# SM 33:1

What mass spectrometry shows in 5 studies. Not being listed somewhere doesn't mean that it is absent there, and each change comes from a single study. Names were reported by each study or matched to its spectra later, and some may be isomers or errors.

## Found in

blood plasma (Homo sapiens) — 2 studies
blood plasma (Mus musculus) — 2 studies
blood serum (Homo sapiens) — 1 study